Title: Negative-mode metabolite profile of blood plasma from Rongchang boars with low sperm motility

Blood plasma was collected from adult Rongchang boars, a Chinese indigenous pig breed, that had been grouped by how well their sperm swam; these animals belong to the low-motility group. All boars ate the same corn and soybean meal diet. Plasma metabolites were extracted with cold methanol and measured by untargeted liquid chromatography–mass spectrometry in negative ion mode, which favours acidic compounds such as fatty acids, organic acids and bile acids.

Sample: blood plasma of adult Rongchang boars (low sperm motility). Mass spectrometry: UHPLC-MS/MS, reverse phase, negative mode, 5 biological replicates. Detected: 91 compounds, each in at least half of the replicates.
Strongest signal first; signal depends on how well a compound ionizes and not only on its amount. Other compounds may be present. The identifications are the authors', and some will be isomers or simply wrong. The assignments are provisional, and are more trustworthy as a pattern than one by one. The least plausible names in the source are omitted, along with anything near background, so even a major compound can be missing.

rank	compound
1	Palmitic acid
2	Tryptophan
3	Stearic acid
4	Arachidonic acid
5	Cholic acid
6	Citric acid
7	2-Oxoglutaric acid
8	Azelaic acid
9	FA 20:2
10	3-Hydroxybutyric acid
11	Dihomo-gamma-linolenic acid
12	FA 20:1
13	Malic acid
14	Indolelactic acid
15	LPE 18:0
16	Methionine sulfoxide
17	Pantothenic acid
18	Chenodeoxycholic acid
19	Adrenic acid
20	Threonic acid
21	Gluconic acid
22	Valine
23	Acetylglycine
24	Citrulline
25	Uric acid
26	4-Hydroxyphenyllactic acid
27	LPE 20:4
28	LPE 18:2
29	Indoxyl sulfate
30	Inosine
31	Uridine
32	Arginine
33	Pentadecanoic acid
34	Succinic acid
35	Glutaric acid
36	Thymidine
37	Cytidine
38	gamma-Glu-Leu
39	2-Hydroxyglutaric acid
40	FA 22:5
41	Glucuronic acid
42	N-Acetyltryptophan
43	LPC 20:2
44	N-Acetylphenylalanine
45	Allantoin
46	LPC 22:5
47	N-Acetylvaline
48	Aspartic acid
49	LPC 17:0
50	Docosahexaenoic acid
51	LPC 22:4
52	N-Acetylalanine
53	Arachidic acid
54	Carnosine
55	Deoxycholic acid
56	13-HODE
57	2-Methylguanosine
58	4-Acetamidobutanoic acid
59	Glycocholic acid
60	LPC 20:0
61	N-Acetylneuraminic acid
62	Docosapentaenoic acid
63	Lauric acid
64	Hydrocinnamic acid
65	Kynurenic acid
66	12,13-DiHOME
67	9,10-DiHOME
68	LPC 22:6
69	2-Aminoadipic acid
70	EPA
71	Taurochenodeoxycholic acid
72	Xanthosine
73	PC 18:0_22:6
74	N-Glycolylneuraminic acid
75	N-Acetylmethionine
76	N-Acetylornithine
77	Taurocholic acid
78	LPE 22:4
79	Daidzein
80	LPE 22:5
81	1,5-Anhydroglucitol
82	LPI 18:2
83	LPE 16:0
84	Arabitol
85	LPE 16:1
86	Cortisol
87	Equol
88	Adenosine
89	AMP
90	Orotic acid
91	Guanosine

Long-chain fatty acids lead the list (palmitic, stearic and arachidonic acid), alongside tryptophan, cholic acid and the citric acid cycle intermediates citrate and 2-oxoglutarate. Eicosapentaenoic acid, the omega-3 fatty acid the study links to sperm motility, is detected but ranks low. Daidzein and equol, isoflavone-derived compounds, are consistent with the soybean meal in the diet.